## Metabolites in unfermented Epimedium brevicornu leaf material (negative-mode LC-MS)

Epimedium brevicornu, known in Chinese medicine as Yinyanghuo, is rich in prenylated flavonol glycosides such as icariin and the epimedins. This sample is the leaf material before solid-state fermentation with the fungus Aspergillus cristatus. It was extracted in cold methanol, acetonitrile and water and surveyed by untargeted LC-MS in negative ion mode.

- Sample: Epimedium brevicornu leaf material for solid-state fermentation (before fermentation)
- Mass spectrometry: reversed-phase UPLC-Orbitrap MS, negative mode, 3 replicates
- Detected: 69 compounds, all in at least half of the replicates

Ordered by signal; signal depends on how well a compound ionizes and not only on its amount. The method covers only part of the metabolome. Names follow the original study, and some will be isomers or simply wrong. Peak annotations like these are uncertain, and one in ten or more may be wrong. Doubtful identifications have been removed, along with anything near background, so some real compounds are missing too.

| Rank | Name |
| --- | --- |
| 1 | Quinic acid |
| 2 | Malic acid |
| 3 | Yinyanghuo B |
| 4 | Gluconic acid |
| 5 | Caffeoylquinic acid |
| 6 | myo-Inositol |
| 7 | 13-HOTrE |
| 8 | Mannitol |
| 9 | 9-HODE |
| 10 | Quercitrin |
| 11 | Lactic acid |
| 12 | 4-p-Coumaroylquinic acid |
| 13 | Trehalose |
| 14 | LPG 16:0 |
| 15 | Hyperoside |
| 16 | DGMG 18:3 |
| 17 | Succinic acid |
| 18 | Threonic acid |
| 19 | Icariin |
| 20 | Gallic acid |
| 21 | Apigenin |
| 22 | Phosphate |
| 23 | Noranhydroicaritin 3-rhamnosyl-(1->2)-rhamnoside |
| 24 | Afzelin |
| 25 | LPC 18:3 |
| 26 | 9,10-DiHOME |
| 27 | Caffeic acid |
| 28 | Glyceric acid |
| 29 | Arabitol |
| 30 | Shikimic acid |
| 31 | LPI 18:3 |
| 32 | Epicatechin |
| 33 | Ikarisoside B |
| 34 | Azelaic acid |
| 35 | Epimedoside A |
| 36 | 2-Isopropylmalic acid |
| 37 | LPE 16:0 |
| 38 | Icaritin |
| 39 | 12-Hydroxyjasmonic acid |
| 40 | Icariside I |
| 41 | 5-p-Coumaroylquinic acid |
| 42 | Epimedin C |
| 43 | Epimedin A |
| 44 | Icariside F2 |
| 45 | trans-Aconitic acid |
| 46 | 9,10,11-Trihydroxy-12-octadecenoic acid |
| 47 | 3-O-Feruloylquinic acid |
| 48 | Abscisic acid |
| 49 | Caffeic acid hexoside |
| 50 | Epimedoside C |
| 51 | LPE 18:2 |
| 52 | 12,13-DiHOME |
| 53 | Uridine |
| 54 | Sagittatoside A |
| 55 | LPC 18:2 |
| 56 | Kaempferol 3-rhamnosylhexoside |
| 57 | Guanosine |
| 58 | LPE 18:3 |
| 59 | 2-Oxoglutaric acid |
| 60 | FA 18:1;O |
| 61 | LPG 18:1 |
| 62 | Anhydroicaritin 3,7-diglucoside |
| 63 | 2-Hydroxy-3-methylbutyric acid |
| 64 | PG 16:0_18:1 |
| 65 | MGMG 18:2 |
| 66 | 3-Isopropylmalic acid |
| 67 | Jasmonic acid |
| 68 | Hexandraside D |
| 69 | 3-Methyl-2-oxobutanoic acid |

Quinic and malic acids lead the list, followed by the prenylated flavonol Yinyanghuo B and by gluconic and caffeoylquinic acids. The Epimedium-type flavonols icariin, the epimedins, ikarisoside B and sagittatoside A appear alongside the common flavonoid glycosides quercitrin, hyperoside and afzelin. Oxidized C18 fatty acids such as 13-HOTrE and 9-HODE, and lysophospholipids, are also prominent.